**Asp-Asn**

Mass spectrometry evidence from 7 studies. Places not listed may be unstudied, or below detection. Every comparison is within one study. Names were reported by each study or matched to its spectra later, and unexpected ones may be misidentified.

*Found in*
- midgut (Bombyx mori)  1 study
- inflorescence (Cannabis sativa)  1 study
- intestine (Eleutheronema tetradactylum)  1 study
- HCT116 cells (Homo sapiens)  1 study
- HK-2 cells (Homo sapiens)  1 study
- intestinal contents (Siniperca chuatsi)  1 study

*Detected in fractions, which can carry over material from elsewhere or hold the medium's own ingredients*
- cultured cells, culture medium (Pseudarthrobacter oxydans)  1 study